2'-Deoxyinosine

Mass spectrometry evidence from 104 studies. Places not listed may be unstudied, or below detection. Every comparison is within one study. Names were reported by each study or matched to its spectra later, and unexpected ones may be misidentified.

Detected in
- feces (Mus musculus)  12 studies
- feces (Homo sapiens)  6 studies
- cecal contents (Mus musculus)  5 studies
- colon contents (Mus musculus)  4 studies
- cecal contents (Gallus gallus)  3 studies
- liver (Mus musculus)  3 studies
- feces (Bos taurus)  2 studies
- blood serum (Mus musculus)  2 studies
- colon (Mus musculus)  2 studies
- heart (Mus musculus)  2 studies
- liver (Oncorhynchus mykiss)  2 studies
- salivary gland (Aedes aegypti)  1 study
- skin (Anas platyrhynchos)  1 study
- mycelium (Aspergillus fumigatus)  1 study
- cultured cells (Bacteria)  1 study
- whole organism (Bombyx mori)  1 study
- jejunum (Bos grunniens)  1 study
- jejunum (Bos grunniens with Escherichia coli)  1 study
- jejunum (Bos grunniens with Escherichia coli with Pediococcus pentosaceus)  1 study
- MDBK cells (Bos taurus)  1 study
- rectal contents (Bos taurus)  1 study
- rumen fluid (Bos taurus)  1 study
- ovary (Canis lupus familiaris)  1 study
- rectal contents (Capra hircus)  1 study
- blood serum (Capra hircus)  1 study
- ovary (Capra hircus)  1 study
- uterus (Capra hircus)  1 study
- feces (Cervus elaphus)  1 study
- intestinal contents (Cyprinus carpio)  1 study
- epidermis (Epinephelus fuscoguttatus x Epinephelus lanceolatus)  1 study
- hepatopancreas (Eriocheir sinensis)  1 study
- HONE-1 cells (Homo sapiens)  1 study
- T47D cells (Homo sapiens)  1 study
- NCI-H28 cells (Homo sapiens)  1 study
- diabetic foot ulcer (Homo sapiens with Staphylococcus aureus)  1 study
- AGS cells (Homo sapiens with Helicobacter pylori)  1 study
- AGS cells (Homo sapiens with Helicobacter pylori with Latilactobacillus sakei)  1 study
- AGS cells (Homo sapiens)  1 study
- A2780/DDP cells (Homo sapiens)  1 study
- activated T cells (Homo sapiens)  1 study
- urine (Homo sapiens)  1 study
- bud (Lycium barbarum)  1 study
- intestinal contents (Micropterus salmoides)  1 study
- glioblastoma (Mus musculus)  1 study
- hippocampus (Mus musculus)  1 study
- bone marrow-derived dendritic cells (Mus musculus)  1 study
- duodenal contents (Mus musculus)  1 study
- jejunal contents (Mus musculus)  1 study
- ileal contents (Mus musculus)  1 study
- femur (Mus musculus)  1 study
- heart left ventricle (Mus musculus)  1 study
- hepatocellular carcinoma (Mus musculus)  1 study
- jejunum (Mus musculus)  1 study
- blood plasma (Mus musculus)  1 study
- bone marrow-derived macrophages (Mus musculus)  1 study
- bone marrow stromal cells (Mus musculus)  1 study
- bone marrow monocytes (Mus musculus)  1 study
- abdominal aorta (Oryctolagus cuniculus)  1 study
- blood plasma (Ovis aries)  1 study
- colonic contents (Ovis aries)  1 study
- feces (Panthera tigris altaica)  1 study
- flower (Piper sarmentosum)  1 study
- fruit (Piper sarmentosum)  1 study
- root (Piper sarmentosum)  1 study
- stem (Piper sarmentosum)  1 study
- liver (Rattus norvegicus)  1 study
- esophagus (Rattus norvegicus)  1 study
- myocardium (Rattus norvegicus)  1 study
- intestinal contents (Rattus norvegicus)  1 study
- cultured cells (Salmonella enterica)  1 study
- feces (Sus scrofa)  1 study
- colon contents (Sus scrofa)  1 study
- jejunum (Sus scrofa)  1 study
- pupa (Telenomus remus)  1 study
- compost (microbial community)  1 study
- rhizosphere soil (microbial community with Nicotiana tabacum)  1 study
- hindgut (microbial community with Bombus terrestris)  1 study

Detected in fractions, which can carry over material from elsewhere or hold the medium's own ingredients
- cultured cells, culture medium (Aspergillus fumigatus)  1 study
- cultured cells, culture medium (Enterococcus faecium)  1 study
- PANC-1 cells, culture medium (Homo sapiens)  1 study
- cultured cells, culture medium (Lacticaseibacillus rhamnosus)  1 study
- cultured cells, culture medium (Limosilactobacillus fermentum)  1 study
- root, root exudates (Musa acuminata)  1 study
- gut microbiome culture, culture medium (microbial community)  1 study

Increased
- uric acid (6400 µmol/L, 48 h) vs MRS medium alone, in conditioned MRS medium of Lacticaseibacillus rhamnosus M2b cultures: 10x (n=6)
- Sphingomonas paucimobilis-conditioned vs uninoculated LB medium, in LB broth culture supernatant for Sphingomonas paucimobilis: 1.5x (n=3)
- cardiomyocyte-specific Zeb1 knockout vs Zeb1 fl/fl littermates, in hearts of mice: 2.7x (n=6)
- early supplementary milk replacer vs sow's milk only, in jejunal contents of 21-day-old Bamei suckling piglets: 1.8x (n=17)
- embryonic day 27 vs embryonic day 21, in skin of female Yulin black duck embryos: 3.4x (n=6)

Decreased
- high-fat diet vs normal chow, both under normal light/dark cycle, in cecal contents of male C57BL/6J mice: 5.2x (n=6)
- DSS-induced colitis vs healthy control, in colon tissue of male C57BL/6 mice: 4.2x (n=6)
- 6400 µmol/L uric acid (48 h) vs plain MRS medium, in conditioned MRS culture medium of Limosilactobacillus fermentum strain M5e grown anaerobically: 2.2x (n=3)
- 70 vs 30 days after pollination, in embryos of developing Juglans mandshurica fruit: 7.3x (n=3)
- 90 vs 30 days after pollination, in embryos of developing Juglans mandshurica fruit: 4.6x (n=3)
- wild vs captive red deer, in feces of Gansu red deer (Cervus elaphus kansuensis): 2.1x (n=6)
- 2 °C vs 26 °C for 4 h, in pupae of the egg parasitoid Telenomus remus dissected from Spodoptera frugiperda host eggs: 1.6x (n=6)